Title: Protein abundance in microdissected normal human colorectal mucosa from archival tissue (rows 1–469 of 6576)

Epithelial cells were microdissected from formalin-fixed, paraffin-embedded normal colorectal mucosa taken next to tumors, and their proteins were measured by label-free mass spectrometry. Values come from a single sample and serve as a baseline for comparison with adenomas and carcinomas of the colon and rectum. The colorectal lining consists mainly of absorptive colonocytes and mucus-secreting goblet cells.

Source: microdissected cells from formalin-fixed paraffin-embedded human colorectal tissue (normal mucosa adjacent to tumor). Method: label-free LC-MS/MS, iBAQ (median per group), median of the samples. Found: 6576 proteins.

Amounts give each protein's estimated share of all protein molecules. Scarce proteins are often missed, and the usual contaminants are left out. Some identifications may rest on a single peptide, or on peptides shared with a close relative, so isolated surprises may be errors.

Histone H2B type 1-O (H2BC17): 29000 ppm; Actin, cytoplasmic 2 (ACTG1): 22000 ppm; Protein S100-A6 (S100A6): 17000 ppm; Histone H1.4 (H1-4): 16000 ppm; Peptidyl-prolyl cis-trans isomerase A (PPIA): 14000 ppm; Thymosin beta-4 (TMSB4X): 14000 ppm; Hemoglobin subunit beta (HBB): 11000 ppm; Small ribosomal subunit protein eS28 (RPS28): 10000 ppm; Fatty acid-binding protein, liver (FABP1): 9800 ppm; Anterior gradient protein 2 homolog (AGR2): 9400 ppm; Trefoil factor 3 (TFF3): 8300 ppm; Cofilin-1 (CFL1): 8300 ppm; Profilin-1 (PFN1): 7200 ppm; Thioredoxin (TXN): 7200 ppm; Elongation factor 1-alpha 1 (EEF1A1): 6700 ppm; Histone H1.5 (H1-5): 5800 ppm; Cytochrome c oxidase subunit 2 (MT-CO2): 5600 ppm; Ubiquitin-ribosomal protein eS31 fusion protein (RPS27A): 5600 ppm; Galectin-3 (LGALS3): 5500 ppm; Keratin, type I cytoskeletal 18 (KRT18): 5500 ppm.
Peroxiredoxin-2 (PRDX2): 5300 ppm; Cytochrome c oxidase subunit 6C (COX6C): 4900 ppm; 14-3-3 protein zeta/delta (YWHAZ): 4700 ppm; ATP synthase F(1) complex subunit alpha, mitochondrial (ATP5F1A): 4700 ppm; Large ribosomal subunit protein eL22 (RPL22): 4700 ppm; Vimentin (VIM): 4600 ppm; Annexin A2 (ANXA2): 4400 ppm; Zymogen granule membrane protein 16 (ZG16): 4400 ppm; Carbonic anhydrase 2 (CA2): 4200 ppm; Alcohol dehydrogenase 1C (ADH1C): 4100 ppm; Carbonic anhydrase 1 (CA1): 4000 ppm; ADP/ATP translocase 2 (SLC25A5): 4000 ppm; Peroxiredoxin-1 (PRDX1): 4000 ppm; 10 kDa heat shock protein, mitochondrial (HSPE1): 3800 ppm; Prothymosin alpha (PTMA): 3700 ppm; ATP synthase F(1) complex subunit beta, mitochondrial (ATP5F1B): 3600 ppm; Triosephosphate isomerase (TPI1): 3600 ppm; Glyceraldehyde-3-phosphate dehydrogenase (GAPDH): 3500 ppm; Fatty acid-binding protein 5 (FABP5): 3500 ppm; Large ribosomal subunit protein P2 (RPLP2): 3300 ppm.
Peptidyl-prolyl cis-trans isomerase B (PPIB): 3200 ppm; Tubulin alpha-1C chain (TUBA1C): 3100 ppm; Cytochrome c oxidase subunit 5B, mitochondrial (COX5B): 3100 ppm; Phosphoglycerate kinase 1 (PGK1): 3100 ppm; Myosin light polypeptide 6 (MYL6): 3100 ppm; Calcium-activated chloride channel regulator 1 (CLCA1): 3100 ppm; Endoplasmin (HSP90B1): 3000 ppm; Large ribosomal subunit protein uL23 (RPL23A): 2900 ppm; Alpha-enolase (ENO1): 2900 ppm; Small ribosomal subunit protein uS11 (RPS14): 2900 ppm; Small ribosomal subunit protein uS3 (RPS3): 2900 ppm; Small ribosomal subunit protein uS17 (RPS11): 2700 ppm; Large ribosomal subunit protein uL30 (RPL7): 2700 ppm; Large ribosomal subunit protein uL29 (RPL35): 2700 ppm; GTP-binding nuclear protein Ran (RAN): 2700 ppm; Small ribosomal subunit protein uS9 (RPS16): 2700 ppm; Small ribosomal subunit protein eS21 (RPS21): 2600 ppm; Protein S100-A11 (S100A11): 2600 ppm; Heat shock protein HSP 90-beta (HSP90AB1): 2600 ppm; Serine protease inhibitor Kazal-type 4 (SPINK4): 2600 ppm.
Glutathione S-transferase P (GSTP1): 2600 ppm; Histone H1.0 (H1-0): 2600 ppm; Peroxiredoxin-6 (PRDX6): 2600 ppm; 60 kDa heat shock protein, mitochondrial (HSPD1): 2500 ppm; Malate dehydrogenase, mitochondrial (MDH2): 2500 ppm; CD9 antigen (CD9): 2400 ppm; Electron transfer flavoprotein subunit beta (ETFB): 2400 ppm; Eosinophil cationic protein (RNASE3): 2400 ppm; Phosphatidylethanolamine-binding protein 1 (PEBP1): 2400 ppm; Transgelin (TAGLN): 2400 ppm; Peroxiredoxin-5, mitochondrial (PRDX5): 2400 ppm; Tubulin beta-4B chain (TUBB4B): 2400 ppm; Heterogeneous nuclear ribonucleoproteins A2/B1 (HNRNPA2B1): 2300 ppm; Small ribosomal subunit protein uS2 (RPSA): 2300 ppm; Protein S100-A10 (S100A10): 2200 ppm; Endoplasmic reticulum chaperone BiP (HSPA5): 2200 ppm; Metallothionein-1G (MT1G): 2100 ppm; Thymosin beta-10 (TMSB10): 2100 ppm; SH3 domain-binding glutamic acid-rich-like protein 3 (SH3BGRL3): 2100 ppm; Small ribosomal subunit protein eS8 (RPS8): 2100 ppm.
Ras-related protein Rab-10 (RAB10): 2100 ppm; ATP synthase F(0) complex subunit g, mitochondrial (ATP5MG): 2100 ppm; Large ribosomal subunit protein eL34 (RPL34): 2000 ppm; Heat shock cognate 71 kDa protein (HSPA8): 2000 ppm; Heterogeneous nuclear ribonucleoprotein K (HNRNPK): 2000 ppm; ATP synthase peripheral stalk subunit d, mitochondrial (ATP5PD): 2000 ppm; Small ribosomal subunit protein eS19 (RPS19): 2000 ppm; Large ribosomal subunit protein eL42 (RPL36A): 1900 ppm; ATP synthase F(0) complex subunit e, mitochondrial (ATP5ME): 1900 ppm; Hydroxymethylglutaryl-CoA synthase, mitochondrial (HMGCS2): 1900 ppm; Small ribosomal subunit protein RACK1 (RACK1): 1900 ppm; Fructose-bisphosphate aldolase A (ALDOA): 1900 ppm; Large ribosomal subunit protein uL15 (RPL27A): 1900 ppm; Small ribosomal subunit protein eS4, X isoform (RPS4X): 1900 ppm; Heterogeneous nuclear ribonucleoprotein D0 (HNRNPD): 1900 ppm; Galectin-1 (LGALS1): 1900 ppm; Large ribosomal subunit protein eL18 (RPL18): 1900 ppm; Large ribosomal subunit protein uL24 (RPL26): 1900 ppm; Aldehyde dehydrogenase, mitochondrial (ALDH2): 1800 ppm; Ras-related protein Rab-1A (RAB1A): 1800 ppm.
Pyruvate kinase PKM (PKM): 1800 ppm; Protein disulfide-isomerase (P4HB): 1800 ppm; Normal mucosa of esophagus-specific gene 1 protein (NMES1): 1800 ppm; Heterogeneous nuclear ribonucleoproteins C1/C2 (HNRNPC): 1800 ppm; Prohibitin 1 (PHB1): 1800 ppm; Large ribosomal subunit protein uL5 (RPL11): 1800 ppm; Cathepsin D (CTSD): 1700 ppm; 14-3-3 protein sigma (SFN): 1700 ppm; Small ribosomal subunit protein uS5 (RPS2): 1700 ppm; Large ribosomal subunit protein eL31 (RPL31): 1700 ppm; Actin-related protein 2/3 complex subunit 4 (ARPC4): 1700 ppm; Cytochrome c oxidase subunit 4 isoform 1, mitochondrial (COX4I1): 1700 ppm; Small ribosomal subunit protein eS7 (RPS7): 1700 ppm; Immunoglobulin J chain (JCHAIN): 1700 ppm; Small ribosomal subunit protein eS12 (RPS12): 1700 ppm; Small ribosomal subunit protein eS26 (RPS26): 1700 ppm; ATP synthase F(1) complex subunit epsilon, mitochondrial (ATP5F1E): 1700 ppm; Annexin A4 (ANXA4): 1700 ppm; Thioredoxin-dependent peroxide reductase, mitochondrial (PRDX3): 1600 ppm; Cytochrome c oxidase subunit 7A2, mitochondrial (COX7A2): 1600 ppm.
Large ribosomal subunit protein eL14 (RPL14): 1600 ppm; Sorcin (SRI): 1600 ppm; Protein S100-A4 (S100A4): 1600 ppm; Methanethiol oxidase (SELENBP1): 1600 ppm; Transgelin-2 (TAGLN2): 1600 ppm; Tropomyosin alpha-4 chain (TPM4): 1600 ppm; Small ribosomal subunit protein uS10 (RPS20): 1500 ppm; Small ribosomal subunit protein uS7 (RPS5): 1500 ppm; Cytochrome c oxidase subunit 6B1 (COX6B1): 1500 ppm; Intelectin-1 (ITLN1): 1500 ppm; Gelsolin (GSN): 1500 ppm; Protein disulfide-isomerase A3 (PDIA3): 1500 ppm; Thioredoxin domain-containing protein 5 (TXNDC5): 1500 ppm; Calreticulin (CALR): 1500 ppm; Rho GDP-dissociation inhibitor 1 (ARHGDIA): 1500 ppm; Poly(rC)-binding protein 1 (PCBP1): 1500 ppm; Large ribosomal subunit protein eL38 (RPL38): 1500 ppm; Large ribosomal subunit protein eL6 (RPL6): 1500 ppm; Succinate--CoA ligase [GDP-forming] subunit beta, mitochondrial (SUCLG2): 1500 ppm; Large ribosomal subunit protein eL13 (RPL13): 1500 ppm.
Elongation factor 2 (EEF2): 1400 ppm; Galectin-10 (CLC): 1400 ppm; Trifunctional enzyme subunit beta, mitochondrial (HADHB): 1400 ppm; Malate dehydrogenase, cytoplasmic (MDH1): 1400 ppm; Cytochrome c (CYCS): 1400 ppm; Parkinson disease protein 7 (PARK7): 1400 ppm; Non-histone chromosomal protein HMG-14 (HMGN1): 1400 ppm; Small ribosomal subunit protein eS1 (RPS3A): 1400 ppm; Cell division control protein 42 homolog (CDC42): 1400 ppm; Elongation factor Tu, mitochondrial (TUFM): 1400 ppm; Large ribosomal subunit protein eL36 (RPL36): 1400 ppm; Ras-related protein Rab-11B (RAB11B): 1400 ppm; Cytochrome b-c1 complex subunit 6, mitochondrial (UQCRH): 1400 ppm; Ubiquitin-fold modifier 1 (UFM1): 1400 ppm; Adenosine 5'-monophosphoramidase HINT1 (HINT1): 1400 ppm; Prelamin-A/C (LMNA): 1400 ppm; Large ribosomal subunit protein uL4 (RPL4): 1400 ppm; Heterogeneous nuclear ribonucleoprotein M (HNRNPM): 1400 ppm; Eukaryotic initiation factor 4A-I (EIF4A1): 1400 ppm; Annexin A5 (ANXA5): 1300 ppm.
Protein S100-A8 (S100A8): 1300 ppm; Sodium/potassium-transporting ATPase subunit alpha-1 (ATP1A1): 1300 ppm; ATP synthase peripheral stalk subunit OSCP, mitochondrial (ATP5PO): 1300 ppm; Transaldolase (TALDO1): 1300 ppm; Transforming protein RhoA (RHOA): 1300 ppm; Large ribosomal subunit protein uL2 (RPL8): 1300 ppm; Large ribosomal subunit protein eL15 (RPL15): 1300 ppm; Transketolase (TKT): 1300 ppm; Large ribosomal subunit protein eL27 (RPL27): 1300 ppm; Large ribosomal subunit protein eL28 (RPL28): 1300 ppm; Large ribosomal subunit protein eL24 (RPL24): 1300 ppm; Protein S100-A9 (S100A9): 1300 ppm; Acetyl-CoA acetyltransferase, mitochondrial (ACAT1): 1200 ppm; Hydroxyacyl-coenzyme A dehydrogenase, mitochondrial (HADH): 1200 ppm; Ribosomal protein eS27-like (RPS27L): 1200 ppm; Large ribosomal subunit protein uL14 (RPL23): 1200 ppm; Large ribosomal subunit protein uL18 (RPL5): 1200 ppm; Leukocyte elastase inhibitor (SERPINB1): 1200 ppm; Ras-related protein Rab-6A (RAB6A): 1200 ppm; Isocitrate dehydrogenase [NADP] cytoplasmic (IDH1): 1200 ppm.
Large ribosomal subunit protein eL19 (RPL19): 1200 ppm; Cysteine-rich protein 1 (CRIP1): 1200 ppm; Small ribosomal subunit protein uS8 (RPS15A): 1200 ppm; Dihydrolipoyllysine-residue succinyltransferase component of 2-oxoglutarate dehydrogenase complex, mitochondrial (DLST): 1200 ppm; Anterior gradient protein 3 (AGR3): 1200 ppm; Persulfide dioxygenase ETHE1, mitochondrial (ETHE1): 1200 ppm; Cytochrome c oxidase subunit 5A, mitochondrial (COX5A): 1200 ppm; Electron transfer flavoprotein subunit alpha, mitochondrial (ETFA): 1200 ppm; Large ribosomal subunit protein eL30 (RPL30): 1200 ppm; Microsomal glutathione S-transferase 1 (MGST1): 1200 ppm; Small ribosomal subunit protein uS15 (RPS13): 1200 ppm; Polymeric immunoglobulin receptor (PIGR): 1200 ppm; Nucleolin (NCL): 1200 ppm; Small ribosomal subunit protein eS6 (RPS6): 1200 ppm; Serotransferrin (TF): 1200 ppm; Protein disulfide-isomerase A4 (PDIA4): 1200 ppm; High mobility group protein B1 (HMGB1): 1200 ppm; Protein disulfide-isomerase A6 (PDIA6): 1200 ppm; Large ribosomal subunit protein uL13 (RPL13A): 1100 ppm; Acyl-CoA-binding protein (DBI): 1100 ppm.
Enhancer of rudimentary homolog (ERH): 1100 ppm; Non-selective voltage-gated ion channel VDAC2 (VDAC2): 1100 ppm; Citrate synthase, mitochondrial (CS): 1100 ppm; Sulfide:quinone oxidoreductase, mitochondrial (SQOR): 1100 ppm; Actin-related protein 2 (ACTR2): 1100 ppm; Nucleophosmin (NPM1): 1100 ppm; Ras-related protein Rab-7a (RAB7A): 1100 ppm; Rab GDP dissociation inhibitor beta (GDI2): 1100 ppm; Isocitrate dehydrogenase [NADP], mitochondrial (IDH2): 1100 ppm; Signal recognition particle 9 kDa protein (SRP9): 1100 ppm; 3-ketoacyl-CoA thiolase, mitochondrial (ACAA2): 1100 ppm; SOD2: 1100 ppm; Ras-related protein Rab-2A (RAB2A): 1100 ppm; Protein S100-P (S100P): 1100 ppm; Large ribosomal subunit protein uL6 (RPL9): 1100 ppm; Cytochrome b-c1 complex subunit 1, mitochondrial (UQCRC1): 1100 ppm; LIM and SH3 domain protein 1 (LASP1): 1100 ppm; Adenylyl cyclase-associated protein 1 (CAP1): 1000 ppm; Protein FAM3D (FAM3D): 1000 ppm; Protein transport protein Sec61 subunit beta (SEC61B): 1000 ppm.
Guanine nucleotide-binding protein G(I)/G(S)/G(O) subunit gamma-12 (GNG12): 1000 ppm; 4-trimethylaminobutyraldehyde dehydrogenase (ALDH9A1): 1000 ppm; L-lactate dehydrogenase B chain (LDHB): 1000 ppm; Large ribosomal subunit protein uL3 (RPL3): 1000 ppm; Prostaglandin E synthase 3 (PTGES3): 1000 ppm; Creatine kinase B-type (CKB): 1000 ppm; Ras-related protein Rab-5A (RAB5A): 990 ppm; ATP synthase F(1) complex subunit gamma, mitochondrial (ATP5F1C): 970 ppm; Receptor expression-enhancing protein 5 (REEP5): 970 ppm; Calpain small subunit 1 (CAPNS1): 960 ppm; Aspartate aminotransferase, mitochondrial (GOT2): 960 ppm; Prohibitin-2 (PHB2): 950 ppm; Translation machinery-associated protein 7 (TMA7): 950 ppm; Large ribosomal subunit protein uL11 (RPL12): 940 ppm; Large ribosomal subunit protein eL21 (RPL21): 930 ppm; Splicing factor, proline- and glutamine-rich (SFPQ): 920 ppm; Cystatin-B (CSTB): 920 ppm; Heat shock protein beta-1 (HSPB1): 910 ppm; Barrier-to-autointegration factor (BANF1): 910 ppm; Aldehyde dehydrogenase 1A1 (ALDH1A1): 900 ppm.
Tetraspanin-8 (TSPAN8): 900 ppm; Non-selective voltage-gated ion channel VDAC1 (VDAC1): 900 ppm; Solute carrier family 25 member 3 (SLC25A3): 900 ppm; Acidic leucine-rich nuclear phosphoprotein 32 family member A (ANP32A): 890 ppm; UMP-CMP kinase (CMPK1): 890 ppm; Trifunctional enzyme subunit alpha, mitochondrial (HADHA): 890 ppm; Coactosin-like protein (COTL1): 890 ppm; Tumor protein D52 (TPD52): 890 ppm; Proteasome subunit alpha type-7 (PSMA7): 880 ppm; Heat shock protein HSP 90-alpha (HSP90AA1): 880 ppm; Glutathione S-transferase omega-1 (GSTO1): 880 ppm; MICOS complex subunit MIC10 (MICOS10): 880 ppm; Marginal zone B- and B1-cell-specific protein (MZB1): 880 ppm; Elongation factor 1-gamma (EEF1G): 880 ppm; UDP-glucuronosyltransferase 2B17 (UGT2B17): 870 ppm; ADP-ribosylation factor 4 (ARF4): 870 ppm; Major vault protein (MVP): 870 ppm; Glutamate dehydrogenase 1, mitochondrial (GLUD1): 870 ppm; Translocator protein (TSPO): 860 ppm; WD repeat-containing protein 1 (WDR1): 860 ppm.
Large ribosomal subunit protein uL16 (RPL10): 850 ppm; Cytochrome c oxidase subunit 7C, mitochondrial (COX7C): 840 ppm; Actin, aortic smooth muscle (ACTA2): 840 ppm; Cytochrome b-c1 complex subunit 2, mitochondrial (UQCRC2): 840 ppm; Large ribosomal subunit protein uL10 (RPLP0): 840 ppm; Cytochrome b-c1 complex subunit 7 (UQCRB): 830 ppm; Ras-related protein Rab-27A (RAB27A): 820 ppm; Proliferation-associated protein 2G4 (PA2G4): 820 ppm; N-acetylneuraminate-9-phosphate synthase (NANS): 810 ppm; Small ribosomal subunit protein eS24 (RPS24): 810 ppm; Stress-70 protein, mitochondrial (HSPA9): 810 ppm; Guanine nucleotide-binding protein G(I)/G(S)/G(T) subunit beta-2 (GNB2): 810 ppm; Histone H1.2 (H1-2): 800 ppm; Short-chain specific acyl-CoA dehydrogenase, mitochondrial (ACADS): 800 ppm; Large ribosomal subunit protein eL33 (RPL35A): 780 ppm; Ras-related protein Rap-1A (RAP1A): 780 ppm; Adenylate kinase 2, mitochondrial (AK2): 780 ppm; Sodium/potassium-transporting ATPase subunit beta-1 (ATP1B1): 770 ppm; Annexin A1 (ANXA1): 770 ppm; Mesencephalic astrocyte-derived neurotrophic factor (MANF): 770 ppm.
Membrane-associated progesterone receptor component 1 (PGRMC1): 770 ppm; GDP-mannose 4,6 dehydratase (GMDS): 760 ppm; Eosinophil peroxidase (EPX): 760 ppm; Large ribosomal subunit protein eL20 (RPL18A): 760 ppm; Core histone macro-H2A.1 (MACROH2A1): 750 ppm; ATP synthase peripheral stalk subunit b, mitochondrial (ATP5PB): 750 ppm; Desmin (DES): 750 ppm; N(G),N(G)-dimethylarginine dimethylaminohydrolase 1 (DDAH1): 750 ppm; Heterogeneous nuclear ribonucleoprotein A1 (HNRNPA1): 740 ppm; RNA-binding protein Raly (RALY): 740 ppm; Mitochondrial fission 1 protein (FIS1): 740 ppm; Alcohol dehydrogenase class-3 (ADH5): 740 ppm; Actin-related protein 3 (ACTR3): 730 ppm; Fumarate hydratase, mitochondrial (FH): 730 ppm; Acyl-coenzyme A thioesterase 13 (ACOT13): 730 ppm; Lumican (LUM): 730 ppm; UDP-glucose 6-dehydrogenase (UGDH): 730 ppm; Large ribosomal subunit protein bL12m (MRPL12): 730 ppm; Cytochrome b-c1 complex subunit Rieske, mitochondrial (UQCRFS1): 720 ppm; Cysteine and glycine-rich protein 1 (CSRP1): 720 ppm.
Glucosidase 2 subunit beta (PRKCSH): 710 ppm; Adenosylhomocysteinase (AHCY): 700 ppm; Heterogeneous nuclear ribonucleoprotein U (HNRNPU): 700 ppm; Synaptogyrin-2 (SYNGR2): 700 ppm; Carboxymethylenebutenolidase homolog (CMBL): 690 ppm; Succinate--CoA ligase [ADP/GDP-forming] subunit alpha, mitochondrial (SUCLG1): 690 ppm; F-actin-capping protein subunit beta (CAPZB): 690 ppm; Protein S100-A13 (S100A13): 690 ppm; Dolichyl-diphosphooligosaccharide--protein glycosyltransferase subunit DAD1 (DAD1): 690 ppm; Amine oxidase [flavin-containing] A (MAOA): 680 ppm; Proteasome subunit alpha type-5 (PSMA5): 680 ppm; Glyoxalase domain-containing protein 4 (GLOD4): 680 ppm; ADP-ribosylation factor 6 (ARF6): 680 ppm; Aconitate hydratase, mitochondrial (ACO2): 680 ppm; 14-3-3 protein beta/alpha (YWHAB): 680 ppm; CD63 antigen (CD63): 680 ppm; 3-hydroxyacyl-CoA dehydrogenase type-2 (HSD17B10): 680 ppm; Haptoglobin (HP): 670 ppm; Succinate dehydrogenase [ubiquinone] iron-sulfur subunit, mitochondrial (SDHB): 670 ppm; Complement component 1 Q subcomponent-binding protein, mitochondrial (C1QBP): 670 ppm.
T-complex protein 1 subunit zeta (CCT6A): 660 ppm; Parathymosin (PTMS): 660 ppm; Endoplasmic reticulum resident protein 29 (ERP29): 660 ppm; U6 snRNA-associated Sm-like protein LSm6 (LSM6): 660 ppm; Phosphoglycerate mutase 1 (PGAM1): 660 ppm; Cytochrome c oxidase subunit NDUFA4 (NDUFA4): 660 ppm; Dihydrolipoyl dehydrogenase, mitochondrial (DLD): 660 ppm; Lysozyme C (LYZ): 650 ppm; 6-phosphogluconate dehydrogenase, decarboxylating (PGD): 650 ppm; Putative protein-lysine deacylase ABHD14B (ABHD14B): 650 ppm; Superoxide dismutase [Cu-Zn] (SOD1): 650 ppm; Prosaposin (PSAP): 650 ppm; Cathepsin Z (CTSZ): 650 ppm; Nucleoside diphosphate kinase A (NME1): 650 ppm; Proteasome subunit alpha type-4 (PSMA4): 650 ppm; Glutathione S-transferase kappa 1 (GSTK1): 640 ppm; Proteolipid protein 2 (PLP2): 640 ppm; Enoyl-CoA hydratase, mitochondrial (ECHS1): 640 ppm; Activated RNA polymerase II transcriptional coactivator p15 (SUB1): 640 ppm; Inorganic pyrophosphatase (PPA1): 640 ppm.
High mobility group protein B2 (HMGB2): 640 ppm; F-actin-capping protein subunit alpha-1 (CAPZA1): 630 ppm; Dolichyl-diphosphooligosaccharide--protein glycosyltransferase subunit 1 (RPN1): 630 ppm; EF-hand domain-containing protein D2 (EFHD2): 630 ppm; Vesicle-trafficking protein SEC22b (SEC22B): 630 ppm; Small nuclear ribonucleoprotein Sm D3 (SNRPD3): 630 ppm; Thiosulfate sulfurtransferase (TST): 620 ppm; Non-POU domain-containing octamer-binding protein (NONO): 620 ppm; Ezrin (EZR): 620 ppm; Actin-related protein 2/3 complex subunit 2 (ARPC2): 610 ppm; Cadherin-17 (CDH17): 610 ppm; Hepatoma-derived growth factor (HDGF): 610 ppm; Transitional endoplasmic reticulum ATPase (VCP): 600 ppm; Small ribosomal subunit protein eS10 (RPS10): 600 ppm; Protein SET (SET): 600 ppm; Large ribosomal subunit protein uL1 (RPL10A): 590 ppm; Protein S100-A14 (S100A14): 590 ppm; Arachidonate 5-lipoxygenase-activating protein (ALOX5AP): 590 ppm; Fatty acid-binding protein, intestinal (FABP2): 590 ppm; Rho GDP-dissociation inhibitor 2 (ARHGDIB): 590 ppm.
PDZ and LIM domain protein 1 (PDLIM1): 590 ppm; Phosphoglucomutase-1 (PGM1): 580 ppm; Thiosulfate:glutathione sulfurtransferase (TSTD1): 570 ppm; Proteasome subunit alpha type-6 (PSMA6): 570 ppm; Apolipoprotein A-I (APOA1): 570 ppm; Annexin A11 (ANXA11): 570 ppm; Cytochrome c1, heme protein, mitochondrial (CYC1): 570 ppm; Aldo-keto reductase family 1 member A1 (AKR1A1): 560 ppm; RNA-binding motif protein, X chromosome (RBMX): 560 ppm; T-complex protein 1 subunit beta (CCT2): 560 ppm; Transmembrane emp24 domain-containing protein 2 (TMED2): 560 ppm; Signal peptidase complex subunit 3 (SPCS3): 560 ppm; Coiled-coil-helix-coiled-coil-helix domain-containing protein 2 (CHCHD2): 560 ppm; Succinate dehydrogenase [ubiquinone] flavoprotein subunit, mitochondrial (SDHA): 560 ppm; Carbonyl reductase [NADPH] 1 (CBR1): 550 ppm; Tubulin-specific chaperone A (TBCA): 550 ppm; Apolipoprotein A-II (APOA2): 550 ppm; Vesicular integral-membrane protein VIP36 (LMAN2): 550 ppm; Coronin-1A (CORO1A): 550 ppm; Plasminogen receptor (KT) (PLGRKT): 550 ppm.
Large ribosomal subunit protein eL29 (RPL29): 540 ppm; Small nuclear ribonucleoprotein Sm D2 (SNRPD2): 540 ppm; Adenine phosphoribosyltransferase (APRT): 540 ppm; 14-3-3 protein eta (YWHAH): 540 ppm; Cell surface A33 antigen (GPA33): 530 ppm; Alpha-1-acid glycoprotein 1 (ORM1): 530 ppm; Signal recognition particle 14 kDa protein (SRP14): 530 ppm; Ubiquitin-conjugating enzyme E2 D3 (UBE2D3): 530 ppm; Peptidyl-prolyl cis-trans isomerase F, mitochondrial (PPIF): 530 ppm; Very-long-chain 3-oxoacyl-CoA reductase (HSD17B12): 530 ppm; T-complex protein 1 subunit epsilon (CCT5): 520 ppm; Malectin (MLEC): 520 ppm; Small ribosomal subunit protein uS12 (RPS23): 520 ppm; Actin-related protein 2/3 complex subunit 5 (ARPC5): 520 ppm; Hsc70-interacting protein (ST13): 520 ppm; Proteasome subunit alpha type-3 (PSMA3): 510 ppm; Pterin-4-alpha-carbinolamine dehydratase (PCBD1): 510 ppm; Apoptosis-inducing factor 1, mitochondrial (AIFM1): 500 ppm; T-complex protein 1 subunit alpha (TCP1): 500 ppm; Stathmin (STMN1): 500 ppm.
Mitochondrial import receptor subunit TOM5 homolog (TOMM5): 500 ppm; SERPINE1 mRNA-binding protein 1 (SERBP1): 500 ppm; ATP synthase F(0) complex subunit k, mitochondrial (ATP5MK): 500 ppm; Pyruvate dehydrogenase E1 component subunit beta, mitochondrial (PDHB): 500 ppm; Proteasome subunit beta type-6 (PSMB6): 490 ppm; ATP synthase F(1) complex subunit delta, mitochondrial (ATP5F1D): 490 ppm; Plastin-2 (LCP1): 490 ppm; NPC intracellular cholesterol transporter 2 (NPC2): 490 ppm; T-complex protein 1 subunit gamma (CCT3): 490 ppm; Transmembrane emp24 domain-containing protein 10 (TMED10): 490 ppm; Protein TFG (TFG): 490 ppm; Chromobox protein homolog 3 (CBX3): 490 ppm; SRA stem-loop-interacting RNA-binding protein, mitochondrial (SLIRP): 490 ppm; Small nuclear ribonucleoprotein E (SNRPE): 480 ppm; Elongin-B (ELOB): 480 ppm; Villin-1 (VIL1): 480 ppm; Sulfotransferase 1B1 (SULT1B1): 480 ppm; Very long-chain specific acyl-CoA dehydrogenase, mitochondrial (ACADVL): 480 ppm; Proteoglycan 3 (PRG3): 480 ppm; Peroxiredoxin-4 (PRDX4): 480 ppm.
Glutathione synthetase (GSS): 480 ppm; Myristoylated alanine-rich C-kinase substrate (MARCKS): 480 ppm; Polypyrimidine tract-binding protein 1 (PTBP1): 470 ppm; Proteasome subunit alpha type-1 (PSMA1): 470 ppm; Guanine nucleotide-binding protein G(I)/G(S)/G(O) subunit gamma-5 (GNG5): 470 ppm; Protein MAL2 (MAL2): 470 ppm; Large ribosomal subunit protein eL43 (RPL37A): 470 ppm; Ribosomal protein eL42-like (RPL36AL): 460 ppm; Clathrin light chain B (CLTB): 460 ppm; X-ray repair cross-complementing protein 6 (XRCC6): 460 ppm; DNA repair nuclease/redox regulator APEX1 (APEX1): 460 ppm; GTP:AMP phosphotransferase AK3, mitochondrial (AK3): 460 ppm; Cathepsin S (CTSS): 460 ppm; Ran-specific GTPase-activating protein (RANBP1): 460 ppm; Coronin-1B (CORO1B): 460 ppm; KH domain-containing, RNA-binding, signal transduction-associated protein 1 (KHDRBS1): 450 ppm; MICOS complex subunit MIC13 (MICOS13): 450 ppm; B-cell receptor-associated protein 31 (BCAP31): 450 ppm; Lamin-B1 (LMNB1): 450 ppm; Nuclear transport factor 2 (NUTF2): 450 ppm.
Adapter SH3BGRL (SH3BGRL): 440 ppm; Heterochromatin protein 1-binding protein 3 (HP1BP3): 440 ppm; Small nuclear ribonucleoprotein F (SNRPF): 440 ppm; Macrophage-capping protein (CAPG): 440 ppm; 14-3-3 protein gamma (YWHAG): 440 ppm; T-complex protein 1 subunit theta (CCT8): 440 ppm; ADP/ATP translocase 3 (SLC25A6): 440 ppm; Thioredoxin-related transmembrane protein 1 (TMX1): 440 ppm; Heterogeneous nuclear ribonucleoprotein A0 (HNRNPA0): 440 ppm; PRA1 family protein 3 (ARL6IP5): 430 ppm; Aspartate aminotransferase, cytoplasmic (GOT1): 430 ppm; Enoyl-CoA delta isomerase 1, mitochondrial (ECI1): 430 ppm; Tropomyosin alpha-3 chain (TPM3): 430 ppm; MICOS complex subunit MIC19 (CHCHD3): 430 ppm; Glutamine amidotransferase-like class 1 domain-containing protein 3, mitochondrial (GATD3): 430 ppm; Destrin (DSTN): 430 ppm; Vinculin (VCL): 430 ppm; NADH dehydrogenase [ubiquinone] 1 beta subcomplex subunit 4 (NDUFB4): 420 ppm; Myosin-9 (MYH9): 420 ppm; ELAV-like protein 1 (ELAVL1): 420 ppm.
S-formylglutathione hydrolase (ESD): 420 ppm; Programmed cell death protein 4 (PDCD4): 420 ppm; NADH dehydrogenase [ubiquinone] 1 alpha subcomplex subunit 2 (NDUFA2): 420 ppm; Low molecular weight phosphotyrosine protein phosphatase (ACP1): 420 ppm; Ras-related protein Rab-14 (RAB14): 410 ppm; Ferritin light chain (FTL): 410 ppm; Glycogen phosphorylase, brain form (PYGB): 410 ppm; Microsomal glutathione S-transferase 2 (MGST2): 410 ppm; UV excision repair protein RAD23 homolog B (RAD23B): 410 ppm.

The most abundant proteins include markers of the colonic epithelium. Goblet-cell and mucus proteins such as TFF3, AGR2, ZG16 and CLCA1 sit near the top, alongside the colonocyte enzymes carbonic anhydrases 1 and 2 and the fatty acid-binding protein FABP1. Hemoglobin beta also ranks high, reflecting blood retained in the tissue.